Polar metabolites in uterine flushing fluid from women with benign ovarian tumors (HILIC LC-MS, positive mode)

Uterine fluid was obtained by saline flushing of the uterine cavity in gynecological patients, here women with benign ovarian tumors. The fluid was deproteinized with methanol and analysed by untargeted hydrophilic interaction liquid chromatography–mass spectrometry in positive ion mode, which favours small polar compounds such as amino acids, acylcarnitines and choline metabolites.

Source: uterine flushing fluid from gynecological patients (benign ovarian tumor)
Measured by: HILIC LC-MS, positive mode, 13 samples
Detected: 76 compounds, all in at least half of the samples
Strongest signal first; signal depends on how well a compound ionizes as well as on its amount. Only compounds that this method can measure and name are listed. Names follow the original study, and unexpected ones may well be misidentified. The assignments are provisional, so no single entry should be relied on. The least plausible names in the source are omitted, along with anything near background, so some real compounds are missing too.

molecule	seen in
Carnitine	13/13
CAR 2:0	13/13
Glycerophosphocholine	13/13
Arginine	13/13
Creatinine	13/13
Inosine	13/13
Creatine	13/13
Guanosine	13/13
LPC 16:0	13/13
Phenylalanine	13/13
PC 16:1_18:0	13/13
PC 18:0_18:2	13/13
CAR 4:0	13/13
Glutamine	13/13
LPC 18:0	13/13
CAR 3:0	13/13
Ornithine	13/13
Cytidine	13/13
Adenosine	13/13
Glutamic acid	13/13
ADMA	13/13
Tryptophan	13/13
Nicotinamide	13/13
CAR 5:0	13/13
N1-Acetylspermidine	13/13
Urocanic acid	13/13
Phenylacetylglutamine	13/13
Ala-Ile	13/13
CAR 12:1	13/13
Leu-Leu	9/13
LPE 18:2	13/13
Cystine	13/13
N-Acetylputrescine	13/13
CAR 6:0	13/13
Adenine	13/13
CAR 4:0;OH	13/13
N-Acetylneuraminic acid	13/13
N6-Acetyllysine	13/13
Kynurenine	13/13
5'-Methylthioadenosine	13/13
Glycerophosphoethanolamine	13/13
CAR 16:0	13/13
Taurine	13/13
CAR 18:1	13/13
GABA	13/13
Sphinganine	13/13
PS 18:0_18:1	9/13
Pantothenic acid	13/13
CAR 18:2	13/13
CAR 10:1	13/13
Citrulline	13/13
N-Acetylgalactosamine	13/13
1-Methylhistidine	13/13
N1-Methyl-2-pyridone-5-carboxamide	13/13
Ergothioneine	13/13
CAR 10:0	13/13
Cysteine-glutathione disulfide	13/13
LPC 16:1	13/13
Serine	13/13
Palmitoylethanolamide	13/13
Glycerophosphoinositol	13/13
Lys-Ile	13/13
Lys-Pro	13/13
Lys-Ala	13/13
4-Pyridoxic acid	11/13
Pro-Hyp	13/13
SM 18:1;O2/14:0	13/13
CDP-choline	13/13
LPC O-18:1	13/13
Lys-Gly	13/13
Glycine	13/13
CMP	13/13
Guanidoacetic acid	13/13
Cystathionine	13/13
Hypotaurine	13/13
Ala-Ser	13/13

Carnitine and acetylcarnitine lead the list, followed by glycerophosphocholine, arginine, creatinine and creatine. A series of short- and long-chain acylcarnitines and several dipeptides are also detected, consistent with a fluid that mixes secretions, cell contents and plasma-derived solutes.